**23-Nordeoxycholic acid**

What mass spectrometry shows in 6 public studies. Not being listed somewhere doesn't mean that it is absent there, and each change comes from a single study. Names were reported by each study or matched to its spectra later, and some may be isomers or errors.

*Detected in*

  feces (Homo sapiens): 3 studies
  blood serum (Mus musculus): 1 study
  feces (Mus musculus): 1 study
  feces (Rattus norvegicus): 1 study

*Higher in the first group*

  feces of mice | NAFLD-inducing high-fat diet vs normal diet | 6.3-fold (n=6)